Central metabolites in Staphylococcus aureus RN4220 without and with a micrococcin P1 plasmid, and after adaptation

Staphylococcus aureus RN4220 cells were grown for 5 h in a peptone and yeast-extract medium, and amino acids and central carbon metabolites in the cells were measured by targeted LC-MS/MS against a 13C-labelled internal standard. Three strains were compared: the plasmid-free strain, the same strain freshly transformed with pD4-19, and a descendant of the transformant adapted by prolonged passage. pD4-19 carries the biosynthetic gene cluster for micrococcin P1, a ribosomally made thiopeptide bacteriocin. The adapted strain carries a start-codon change (ATA to ATG) in citZ that restores full-length citrate synthase, the enzyme that condenses acetyl-CoA with oxaloacetate to enter the TCA cycle.

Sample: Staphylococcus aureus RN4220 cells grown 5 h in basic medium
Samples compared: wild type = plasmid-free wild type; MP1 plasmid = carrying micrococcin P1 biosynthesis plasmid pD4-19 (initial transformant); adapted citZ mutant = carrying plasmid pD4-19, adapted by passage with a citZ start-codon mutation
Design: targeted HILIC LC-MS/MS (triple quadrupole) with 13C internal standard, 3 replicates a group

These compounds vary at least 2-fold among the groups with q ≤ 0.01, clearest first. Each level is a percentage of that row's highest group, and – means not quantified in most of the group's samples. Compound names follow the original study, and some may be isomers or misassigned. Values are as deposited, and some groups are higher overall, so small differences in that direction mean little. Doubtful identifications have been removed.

Aspartic acid — wild type = 43, MP1 plasmid = 100, adapted citZ mutant = 10
Asparagine — wild type = 45, MP1 plasmid = 100, adapted citZ mutant = 13
Acetyl-CoA — wild type = 75, MP1 plasmid = 100, adapted citZ mutant = 16
Succinic acid — wild type = 24, MP1 plasmid = 100, adapted citZ mutant = 45
Serine — wild type = 100, MP1 plasmid = 65, adapted citZ mutant = 32

Acetyl-CoA, aspartate and asparagine all peak in the fresh transformant and drop well below parental levels in the adapted strain. That pattern fits acetyl-CoA piling up when citrate synthase activity is limiting and being drawn off once it is restored. Serine instead is highest in the plasmid-free strain and lowest after adaptation. The adapted strain came from passage, so changes other than the citZ mutation may also contribute.